Title: Metabolites in biceps femoris muscle of 180-day-old Landrace × Yorkshire pigs (negative-mode LC-MS)

Biceps femoris muscle was taken from crossbred Landrace × Yorkshire pigs slaughtered at 180 days of age after an overnight fast and snap-frozen. Polar metabolites and lipids were extracted in methanol–water and profiled by untargeted reverse-phase LC-MS in negative ion mode. This Western commercial cross was bred for lean growth and is used here as the reference for muscle glycolysis and meat quality.

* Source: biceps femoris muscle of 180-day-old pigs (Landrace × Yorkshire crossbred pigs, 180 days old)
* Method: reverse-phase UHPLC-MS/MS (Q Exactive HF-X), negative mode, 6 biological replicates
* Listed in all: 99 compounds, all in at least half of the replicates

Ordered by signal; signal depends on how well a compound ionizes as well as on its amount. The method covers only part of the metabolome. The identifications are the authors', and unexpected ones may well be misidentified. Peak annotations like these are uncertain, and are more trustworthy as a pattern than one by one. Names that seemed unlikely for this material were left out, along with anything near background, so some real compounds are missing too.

rank,metabolite
1,IMP
2,Inosine
3,Citric acid
4,LPE 18:0
5,Glucose 6-phosphate
6,PE P-16:0/20:4
7,UMP
8,Malic acid
9,SM 36:1;O2
10,ADP-ribose
11,ADP
12,Isocitric acid
13,GMP
14,PE P-16:0/18:2
15,Glutathione disulfide
16,LPE P-18:1
17,LPI 18:0
18,LPE P-18:0
19,Val-Ile
20,Taurine
21,Xylulose 5-phosphate
22,LPI 20:4
23,PE 36:2
24,Hypoxanthine
25,Uridine
26,NADH
27,Succinic acid
28,Anserine
29,Ser-Leu
30,LPE 18:2
31,Tryptophan
32,Leu-Leu
33,NAD+
34,LPE 18:1
35,LPE 20:4
36,LPC P-16:0
37,Ser-Ile
38,LPC O-16:0
39,Leu-Thr
40,S-Adenosylhomocysteine
41,FAD
42,Aconitic acid
43,LPE 16:0
44,3-Methyl-2-oxovaleric acid
45,6-Phosphogluconic acid
46,Cer 34:1;O2
47,2-Phosphoglyceric acid
48,Guanosine
49,Ser-Phe
50,Thr-Ile
51,Glu-Phe
52,Val-Phe
53,Glu-Leu
54,Glutamine
55,FA 18:1
56,Aspartic acid
57,3-Hydroxy-3-methylglutaric acid
58,4-Hydroxyphenyllactic acid
59,LPC 18:0
60,Pyridoxal 5'-phosphate
61,Ala-Val
62,Phosphate
63,gamma-Glu-Ile
64,Gly-Leu
65,Thr-Phe
66,AMP
67,Sedoheptulose 7-phosphate
68,LPC 20:4
69,Ile-Ser
70,gamma-Glu-Tyr
71,Glyceric acid
72,2-Hydroxyglutaric acid
73,LPE 20:3
74,Leu-Ala
75,gamma-Glu-Met
76,Ala-Phe
77,Pseudouridine
78,gamma-Glu-Gly
79,LPE 22:5
80,Val-Pro
81,Phosphoenolpyruvic acid
82,Ile-Thr
83,Tyr-Ile
84,Xanthine
85,LPC 20:3
86,4-Pyridoxic acid
87,Ser-Met
88,Serine
89,FA 22:5
90,Ophthalmic acid
91,Tyr-Ala
92,Gly-Tyr
93,Urocanic acid
94,Xanthosine
95,2-Oxoglutaric acid
96,Phosphoethanolamine
97,Ser-Val
98,gamma-Glu-Ala
99,N-Acetylaspartic acid

IMP and inosine lead the list. They are products of ATP breakdown, which proceeds quickly in muscle after slaughter. Citric acid cycle intermediates, glycolytic and pentose phosphate sugar phosphates, plasmalogen ethanolamine lipids and the muscle dipeptide anserine are also prominent.